**Metabolite differences between flowers and stems of Vitex negundo (negative-mode LC-MS)**

Flowers were compared with second-year stem segments taken from the same field-grown Vitex negundo plants. Fresh tissue was extracted in cold methanol/acetonitrile/water and analysed by reversed-phase LC-MS/MS in negative ion mode. Compound names are putative library annotations.

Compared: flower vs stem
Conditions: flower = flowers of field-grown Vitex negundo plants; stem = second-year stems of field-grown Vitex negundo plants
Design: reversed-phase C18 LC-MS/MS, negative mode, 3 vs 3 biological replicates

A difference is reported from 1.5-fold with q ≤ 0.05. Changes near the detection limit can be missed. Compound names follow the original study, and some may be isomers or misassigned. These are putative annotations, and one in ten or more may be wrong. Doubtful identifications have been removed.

Of 75 compounds tested, 24 were higher and 28 lower in “flower” than in “stem”.

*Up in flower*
Apigenin 7-glucuronide — 160×
Apigenin 7-glucoside — 48×
Coumaroylquinic acid — 12×
Cirsimaritin — 11×
4-Hydroxybenzoic acid glucoside — 9.3×
Succinic acid — 4.8×
PG 34:2 — 4.7×
Gluconic acid — 4.6×
Kaempferol — 3.6×
Luteolin 7-glucuronide — 3.6×
PG 32:1 — 3.1×
Malic acid — 2.8×
Isovitexin — 2.8×
PE 36:4 — 2.6×
Glucose 1-phosphate — 2.5×
PI 34:2 — 2.4×
PG 34:3 — 2.4×
4-Hydroxycinnamic acid — 2.2×
LPE 16:0 — 2.1×
LPC 18:3 — 2×
Glutamic acid — 1.9×
LPC 18:2 — 1.7×
Isoquercitrin — 1.7×
Hispidulin — 1.6×

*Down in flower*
Neochlorogenic acid — 1300×
Aucubin — 110×
Isochlorogenic acid B — 110×
4,5-Dicaffeoylquinic acid — 42×
Vanillic acid — 27×
Mussaenosidic acid — 22×
Caffeoylquinic acid — 17×
DGMG 18:3 — 10×
3-O-Feruloylquinic acid — 10×
Agnuside — 8.8×
Glutamine — 8.5×
6'-O-p-Hydroxybenzoylmussaenosidic acid — 7.3×
5-O-Feruloylquinic acid — 7×
Rutin — 5.1×
Isoorientin — 4.6×
Raffinose — 4.4×
Chlorogenic acid — 4.2×
4-Hydroxybenzoic acid — 3.9×
Linoleic acid — 3.8×
3,5-Dicaffeoylquinic acid — 3.2×
Tryptophan — 2.9×
Leucine — 2.9×
PE 36:2 — 2.5×
9-HOTrE — 2.4×
LPE 18:1 — 2.4×
FA 18:1;O3 — 2.3×
Oleic acid — 2.1×
Asparagine — 2×

Flowers are much richer in apigenin glycosides, with apigenin 7-glucuronide about 157-fold and apigenin 7-glucoside about 48-fold higher. Stems carry far more caffeoylquinic acid esters, including neochlorogenic acid and dicaffeoylquinic acids, and the iridoid aucubin. Isomers of caffeoylquinic acid are hard to tell apart by library matching, so the split among their individual names is uncertain.